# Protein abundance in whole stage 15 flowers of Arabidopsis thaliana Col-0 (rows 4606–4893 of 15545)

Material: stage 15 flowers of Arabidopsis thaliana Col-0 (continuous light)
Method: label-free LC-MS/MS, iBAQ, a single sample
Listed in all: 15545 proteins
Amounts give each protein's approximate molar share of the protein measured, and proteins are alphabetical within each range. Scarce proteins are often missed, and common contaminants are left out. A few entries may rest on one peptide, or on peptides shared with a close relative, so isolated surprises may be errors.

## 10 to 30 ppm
Gene	Accession	Protein name
4CLL8	Q84P26	4-coumarate--CoA ligase-like 8
AAK6	Q9FJI1	Adenylate kinase isoenzyme 6 homolog
ABC1K8	Q93Y08	Protein ACTIVITY OF BC1 COMPLEX KINASE 8, chloroplastic
ABCB1	Q9ZR72	ABC transporter B family member 1
AE7	Q9C9G6	Protein AE7
AERO2	Q7X9I4	Endoplasmic reticulum oxidoreductin-2
AFPH2	Q9SV55	AFP homolog 2
AGD6	Q9M354	Probable ADP-ribosylation factor GTPase-activating protein AGD6
AGO2	Q9SHF3	Protein argonaute 2
AHL4	Q9FHM5	AT-hook motif nuclear-localized protein 4
AMT1-1	P54144	Ammonium transporter 1 member 1
ANN4	Q9ZVJ6	Annexin D4
AOX1B	O23913	Ubiquinol oxidase 1b, mitochondrial
APC1	Q9FLS8	Calcium-dependent mitochondrial ATP-magnesium/phosphate carrier protein 1
APRF1	Q9LYK6	Protein ANTHESIS POMOTING FACTOR 1
APX6	Q8GY91	Putative L-ascorbate peroxidase 6
ARC6	Q9FIG9	Protein ACCUMULATION AND REPLICATION OF CHLOROPLASTS 6, chloroplastic
At1g04970	Q9MAU5	Putative BPI/LBP family protein At1g04970
At1g07990	AT1G07990	Uncharacterized protein At1g07990
At1g08530	AT1G08530	Chitinase-like protein
At1g09390	O80522	GDSL esterase/lipase At1g09390
At1g15270	AT1G15270	Uncharacterized protein At1g15270
At1g15480	Q9XI21	Pentatricopeptide repeat-containing protein At1g15480, mitochondrial
At1g19110	AT1G19110	Inter-alpha-trypsin inhibitor heavy chain-like protein
At1g23205	AT1G23205	(thale cress) hypothetical protein
At1g26160	AT1G26160	5'-deoxynucleotidase
At1g26740	AT1G26740	Large ribosomal subunit protein bL32m
AT1G27540	AT1G27540	
At1g29660	Q9C7N5	GDSL esterase/lipase At1g29660
At1g30130	AT1G30130	At1g30130
At1g33811	Q8L5Z1	GDSL esterase/lipase At1g33811
At1g48090	AT1G48090	Calcium-dependent lipid-binding family protein
At1g51730	AT1G51730	Ubiquitin-conjugating enzyme family protein
At1g54500	AT1G54500	At1g54500/F20D21_31
At1g55360	AT1G55360	Uncharacterized protein At1g55360
At1g56000	AT1G56000	FAD/NAD(P)-binding oxidoreductase family protein
At1g56100	AT1G56100	Plant invertase/pectin methylesterase inhibitor superfamily protein
At1g57770	AT1G57770	FAD/NAD(P)-binding oxidoreductase family protein
At1g59600	AT1G59600	ZCW7
At1g60770	O22714	Large ribosomal subunit protein mL101 (rPPR4)
At1g66070	AT1G66070	Eukaryotic translation initiation factor 3 subunit J
At1g71240	AT1G71240	Chromosome-partitioning protein, putative (DUF639)
At1g71750	AT1G71750	Hypoxanthine phosphoribosyltransferase
At1g74640	AT1G74640	Alpha/beta-Hydrolases superfamily protein
At1g75220	Q9FRL3	Sugar transporter ERD6-like 6
At1g77550	AT1G77550	At1g77550
AT1G79070	AT1G79070	
At2g06090	AT2G06090	S-protein homolog
At2g10970	AT2G10970	Expressed protein
At2g16860	AT2G16860	Pre-mRNA-splicing factor SYF2
At2g17695	Q8GXB1	UPF0548 protein At2g17695
AT2G17930	AT2G17930	
At2g18900	AT2G18900	Uncharacterized protein At2g18900
At2g19880	AT2G19880	ceramide glucosyltransferase
At2g20920	AT2G20920	(thale cress) hypothetical protein
At2g23940	AT2G23940	Transmembrane protein
At2g25482	AT2G25482	Prolamin-like protein (DUF784)
At2g25670	AT2G25670	(thale cress) hypothetical protein
At2g28430	AT2G28430	At2g28430/T1B3.5
At2g31740	AT2G31740	S-adenosyl-L-methionine-dependent methyltransferases superfamily protein
At2g37020	AT2G37020	Translin family protein
At2g37230	Q9ZUU3	Large ribosomal subunit protein mL102 (rPPR5)
At2g43620	O22841	Endochitinase At2g43620
At2g44870	AT2G44870	Expressed protein
At2g46420	AT2G46420	At2g46420/F11C10.11
At2g46780	AT2G46780	RRM domain-containing protein
At3g02420	AT3G02420	AT3g02420/F16B3_5
At3g03340	AT3G03340	Uncharacterized protein At3g03340
At3g05100	AT3G05100	Methyltransferase type 12 domain-containing protein
At3g05150	Q0WQ63	Sugar transporter ERD6-like 8
AT3G06670	AT3G06670	
At3g10250	AT3G10250	Histidine-tRNA ligase
At3g12010	AT3G12010	C18orf8
At3g13150	Q9LK58	Pentatricopeptide repeat-containing protein At3g13150
At3g14380	Q9LUL1	CASP-like protein 2A2
At3g15290	AT3G15290	(thale cress) hypothetical protein
At3g15610	AT3G15610	Serine-threonine kinase receptor-associated protein
At3g16200	AT3G16200	DNA-directed RNA polymerase subunit beta
At3g45740	AT3G45740	Hydrolase family protein / HAD-superfamily protein
At3g51010	AT3G51010	(thale cress) hypothetical protein
AT3G57000	AT3G57000	
At3g57340	AT3G57340	J domain-containing protein
At3g59650	AT3G59650	Large ribosomal subunit protein mL43
AT3G59820	AT3G59820	
At3g60510	Q5XF59	3-hydroxyisobutyryl-CoA hydrolase-like protein 1, mitochondrial
At3g63000	Q9LYC2	NPL4-like protein 1
At4g01290	AT4G01290	Uncharacterized protein At4g01290
At4g11860	AT4G11860	Uncharacterized protein AT4g11860
AT4G14000	AT4G14000	
At4g14200	AT4G14200	Uncharacterized protein At4g14200
At4g15630	Q8L8Z1	CASP-like protein 1E1
At4g17560	Q8W463	Large ribosomal subunit protein bL19cz
At4g22050	AT4G22050	Peptidase A1 domain-containing protein
At4g24730	Q9SB68	Manganese-dependent ADP-ribose/CDP-alcohol diphosphatase
At4g25730	AT4G25730	Putative rRNA methyltransferase
At4g26390	O65595	Probable pyruvate kinase, cytosolic isozyme
At4g26790	Q8VY93	GDSL esterase/lipase At4g26790
At4g28000	AT4G28000	P-loop containing nucleoside triphosphate hydrolases superfamily protein
At4g33500	Q93V88	Probable protein phosphatase 2C 62
At4g36945	AT4G36945	PI-PLC X domain-containing protein At5g67130
At4g37190	AT4G37190	Protein misato homolog 1
At4g37330	AT4G37330	Cytochrome P450 like protein
At4g37820	AT4G37820	Transmembrane protein
At5g04710	AT5G04710	aspartyl aminopeptidase
At5g05200	Q9ASX5	Uncharacterized aarF domain-containing protein kinase At5g05200, chloroplastic
At5g05210	AT5G05210	AT5g05210/K2A11_8
At5g07910	AT5G07910	Leucine-rich repeat (LRR) family protein
At5g11330	AT5G11330	FAD-binding domain-containing protein
At5g11580	AT5G11580	Regulator of chromosome condensation (RCC1) family protein
At5g14150	AT5G14150	DUF642 domain-containing protein
At5g15270	AT5G15270	RNA-binding KH domain-containing protein
At5g15810	Q9LFU5	tRNA (guanine(26)-N(2))-dimethyltransferase 1
At5g15870	AT5G15870	glucan endo-1,3-beta-D-glucosidase
At5g16010	AT5G16010	3-oxo-5-alpha-steroid 4-dehydrogenase family protein
At5g16870	AT5G16870	peptidyl-tRNA hydrolase
At5g20970	AT5G20970	HSP20-like chaperones superfamily protein
At5g23920	AT5G23920	DUF7733 domain-containing protein
At5g24810	AT5G24810	ABC1 family protein
At5g41770	AT5G41770	Crooked neck protein, putative / cell cycle protein
AT5G42150	AT5G42150	
At5g42720	AT5G42720	Beta-1,3-glucanase-like protein
At5g42895	AT5G42895	ECA1 gametogenesis related family protein
At5g47540	Q9FGK3	Putative MO25-like protein At5g47540
At5g48440	AT5G48440	FAD-dependent oxidoreductase domain-containing protein 1
At5g58640	AT5G58640	(thale cress) hypothetical protein
At5g59460	AT5G59460	Scarecrow-like transcription factor 11 (SCL11)
At5g63670	Q94C60	Transcription elongation factor SPT4 homolog 2
ATTI4	Q8RYE7	Defensin-like protein 196
AXL1	Q9ZV69	NEDD8-activating enzyme E1 regulatory subunit AXL
BGLU25	O82772	Probable inactive beta-glucosidase 25
BSK3	Q8W4L3	Serine/threonine-protein kinase BSK3
CAO	O22265	Signal recognition particle 43 kDa protein, chloroplastic
CASP	Q9LS42	Protein CASP
CBP60B	Q9FKL6	Calmodulin-binding protein 60 B
CDKF-1	O80345	Cyclin-dependent kinase F-1
CHLG	Q38833	Chlorophyll synthase, chloroplastic
CLPS3	Q9SR06	Protein CLP1 homolog
COG1	Q9FFF3	Conserved oligomeric Golgi complex subunit 1
COG3	F4HQ84	Conserved oligomeric Golgi complex subunit 3
CRRSP55	Q9LV60	Cysteine-rich repeat secretory protein 55
CXE4	Q9FX93	Probable carboxylesterase 4, mitochondrial
CXXS1	Q8LDI5	Thioredoxin-like protein CXXS1
CYP23	Q8LDR3	Peptidyl-prolyl cis-trans isomerase CYP23
CYP40	Q9C566	Peptidyl-prolyl cis-trans isomerase CYP40
CYP57	Q6Q152	Peptidyl-prolyl cis-trans isomerase CYP57
CYP65	Q9FJX0	Peptidyl-prolyl cis-trans isomerase CYP65
CYP71B2	O65788	Cytochrome P450 71B2
CYP97A3	Q93VK5	Protein LUTEIN DEFICIENT 5, chloroplastic
DDB1B	O49552	DNA damage-binding protein 1b
DGD2	Q8W1S1	Digalactosyldiacylglycerol synthase 2, chloroplastic
DIR7	Q9LID5	Dirigent protein 7
DRP1B	Q84XF3	Phragmoplastin DRP1B
ECH	Q8LEK2	Golgi apparatus membrane protein-like protein ECHIDNA
ECT4	A0A1P8AS03	YTH domain-containing protein ECT4
EDS1	Q9SU72	Protein EDS1
emb1303	AT1G56200	
EMB514	Q8L557	Protein EMBRYO DEFECTIVE 514
ETFQO	O22854	Electron transfer flavoprotein-ubiquinone oxidoreductase, mitochondrial
EXA1	Q9FMM3	Protein ESSENTIAL FOR POTEXVIRUS ACCUMULATION 1
EXPA13	Q9M9P0	Expansin-A13
FKBP16-1	Q944B0	Peptidyl-prolyl cis-trans isomerase FKBP16-1, chloroplastic
FKBP65	Q9FJL3	Peptidyl-prolyl cis-trans isomerase FKBP65
GAD4	Q9ZPS3	Glutamate decarboxylase 4
GALAK	Q8VYG2	Galacturonokinase
GATA25	Q9LRH6	GATA transcription factor 25
GAUT11	Q949Q1	Hexosyltransferase GAUT11
GET3D	Q6DYE4	ATPase GET3D, chloroplastic
GOS12	O22151	Golgi SNAP receptor complex member 1-2
GULLO3	Q9LYD8	L-gulonolactone oxidase 3
HAG3	Q93ZR1	Elongator complex protein 3
HCF173	Q8W4D6	Protein HIGH CHLOROPHYLL FLUORESCENCE PHENOTYPE 173, chloroplastic
IAR1	Q9M647	IAA-alanine resistance protein 1
ICR3	Q9LSS5	Interactor of constitutive active ROPs 3
IDN2	Q8VZ79	Protein INVOLVED IN DE NOVO 2
IPS2	Q38862	Inositol-3-phosphate synthase isozyme 2
IQD32	Q9FXI5	Protein IQ-DOMAIN 32
JMJ14	Q8GUI6	Lysine-specific demethylase JMJ14
KCS2	Q5XEP9	3-ketoacyl-CoA synthase 2
KING1	Q8LBB2	SNF1-related protein kinase regulatory subunit gamma-1
KINUA	Q9FZ06	Kinesin-like protein KIN-UA
KMS1	Q5XF36	Vacuole membrane protein KMS1
KO	Q93ZB2	Ent-kaurene oxidase, chloroplastic
LARP1A	Q940X9	La-related protein 1A
LARP6A	Q94A38	La-related protein 6A
LCMT1	Q8VY08	Leucine carboxyl methyltransferase 1 homolog
LHT1	Q9FKS8	Lysine histidine transporter 1
LPR2	Q949X9	Multicopper oxidase LPR2
LST8-1	Q9LV27	Target of rapamycin complex subunit LST8-1
LUT2	Q38932	Lycopene epsilon cyclase, chloroplastic
MAA3	B6SFA4	Probable helicase MAGATAMA 3
MAMYB	Q9ASQ2	Transcription factor MAMYB
MCM7	P43299	DNA replication licensing factor MCM7
MIRO2	F4J0W4	Mitochondrial Rho GTPase 2
ML5	Q8VWF5	Protein MEI2-like 5
MOS4	Q949S9	Pre-mRNA-splicing factor SPF27 homolog
MSRB1	Q9C8M2	Peptide methionine sulfoxide reductase B1, chloroplastic
MUB1	Q9MAB9	Membrane-anchored ubiquitin-fold protein 1
NANA	Q9LTW4	Aspartic proteinase NANA, chloroplast
NAPRT2	Q84WV8	Nicotinate phosphoribosyltransferase 2
NFD3	Q8VZT8	Small ribosomal subunit protein uS11m
NIC1	Q8S8F9	Nicotinamidase 1
NPF2.13	Q8RX77	Protein NRT1/ PTR FAMILY 2.13
NPF4.7	Q9FM20	Protein NRT1/ PTR FAMILY 4.7
NRPA1	Q9SVY0	DNA-directed RNA polymerase I subunit 1
NSRA	A1A6K6	Nuclear speckle RNA-binding protein A
NTL9	F4JN35	Protein NTM1-like 9
NUCL2	Q1PEP5	Nucleolin 2
NUDT26	Q9CAF2	Nudix hydrolase 26, chloroplastic
NUP205	F4KBW6	Nuclear pore complex protein NUP205
NUP50B	Q9LW88	Nuclear pore complex protein NUP50B
OEP61	B7ZWR6	Outer envelope protein 61
OVA4	Q8RXE9	Tryptophan--tRNA ligase, chloroplastic/mitochondrial
PAGR	Q9LIN9	Protein PECTIC ARABINOGALACTAN SYNTHESIS-RELATED
PAP9	Q9M2P7	Probable plastid-lipid-associated protein 9, chloroplastic
PDLP2	Q6NM73	Plasmodesmata-located protein 2
PDPK2	Q4V3C8	3-phosphoinositide-dependent protein kinase 2
PER22	P24102	Peroxidase 22
PER29	Q9LSP0	Peroxidase 29
PER47	Q9SZB9	Peroxidase 47
PER67	Q9LVL2	Peroxidase 67
PES	Q9LYK7	Pescadillo homolog
PEX11C	Q9LQ73	Peroxisomal membrane protein 11C
PFK7	Q9C5J7	ATP-dependent 6-phosphofructokinase 7
PHOX4	F4JTI1	Protein PHOX4
PLA2-ALPHA	Q8S8N6	Phospholipase A2-alpha
PLDGAMMA1	Q9T053	Phospholipase D gamma 1
PME34	Q9M3B0	Probable pectinesterase/pectinesterase inhibitor 34
PNM1	Q9FME4	Small ribosomal subunit protein mL104 (rPPR9)
PPR336	Q8LE47	Small ribosomal subunit protein mS86 (rPPR1)
PRS3	Q93Z66	Ribose-phosphate pyrophosphokinase 3, chloroplastic
PTAC10	F4JF21	Protein PLASTID TRANSCRIPTIONALLY ACTIVE 10
PUB4	O22193	U-box domain-containing protein 4
RABA5B	Q9SRS5	Ras-related protein RABA5b
RABH1E	Q9LFT9	Ras-related protein RABH1e
RBP47B	Q0WW84	Polyadenylate-binding protein RBP47B
RER1B	O48671	Protein RER1B
RFC4	Q93ZX1	Replication factor C subunit 4
RFC5	Q9CAQ8	Replication factor C subunit 5
RIBA2	Q6NLQ7	Monofunctional riboflavin biosynthesis protein RIBA 2, chloroplastic
RMD5	Q9T075	Protein RMD5 homolog
RNS3	P42815	Ribonuclease 3
RPA1A	Q9SKI4	Replication protein A 70 kDa DNA-binding subunit A
RPA2B	Q8LFJ8	Replication protein A 32 kDa subunit B
rpl32	P61847	Large ribosomal subunit protein bL32c
RPS17C	Q9SQZ1	Small ribosomal subunit protein eS17x
RPS9C	Q9FLF0	Small ribosomal subunit protein uS4y
RTM2	Q9M670	Protein RESTRICTED TEV MOVEMENT 2
SAD2	F4IRR2	Importin beta-like SAD2
SBT2.5	O64481	Subtilisin-like protease SBT2.5
SCAMP4	Q9C6X2	Secretory carrier-associated membrane protein 4
SCD1	Q8RXA7	DENN domain and WD repeat-containing protein SCD1
SCL33	Q9SEU4	Serine/arginine-rich SC35-like splicing factor SCL33
SCY1	Q38885	Preprotein translocase subunit SCY1, chloroplastic
SDH7A	Q9C5E8	Succinate dehydrogenase subunit 7A, mitochondrial
SEU	Q8W234	Transcriptional corepressor SEUSS
SMU2	O48713	Suppressor of mec-8 and unc-52 protein homolog 2
SPK1	Q8SAB7	Guanine nucleotide exchange factor SPIKE 1
SPPL3	Q4V3B8	Signal peptide peptidase-like 3
STA1	Q9ZT71	Protein STABILIZED1
STIPL1	Q9SHG6	Septin and tuftelin-interacting protein 1 homolog 1
SWI3C	Q9XI07	SWI/SNF complex subunit SWI3C
SYCO	F4IPY2	Cysteine--tRNA ligase, chloroplastic/mitochondrial
SYN4	Q8W1Y0	Sister chromatid cohesion 1 protein 4
SYP121	Q9ZSD4	Syntaxin-121
SYP51	Q9SA23	Syntaxin-51
TBL26	O04621	Protein trichome birefringence-like 26
TFIIB1	P48512	Transcription initiation factor IIB-1
TGD3	Q9AT00	Protein TRIGALACTOSYLDIACYLGLYCEROL 3, chloroplastic
THIC	O82392	Phosphomethylpyrimidine synthase, chloroplastic
TOL6	O80910	TOM1-like protein 6
TOM2A	Q9C5W7	Tobamovirus multiplication protein 2A
TOM6	Q9XIA7	Mitochondrial import receptor subunit TOM6 homolog
TOPP8	O82734	Serine/threonine-protein phosphatase PP1 isozyme 8
TPR1	Q0WV90	Topless-related protein 1
TRN2	Q9FIQ5	Protein TORNADO 2
TTM1	Q9C9B9	Inorganic pyrophosphatase TTM1
UBP10	Q9ZSB5	Ubiquitin carboxyl-terminal hydrolase 10
UBP5	O22207	Ubiquitin carboxyl-terminal hydrolase 5
UGT73B2	Q94C57	UDP-glucosyl transferase 73B2
VAMP714	Q9FMR5	Vesicle-associated membrane protein 714
VHA-E3	P0CAN7	V-type proton ATPase subunit E3
VIP6	B5X0I6	Protein CTR9 homolog
VPS54	F4JT76	Vacuolar protein sorting-associated protein 54, chloroplastic
VRN1	Q8L3W1	B3 domain-containing transcription factor VRN1
WDR26	Q9FNN2	WD repeat-containing protein 26 homolog
WRKY1	Q9SI37	WRKY transcription factor 1
XI-K	F4K5J1	Myosin-17
YSL7	Q9SHY2	Probable metal-nicotianamine transporter YSL7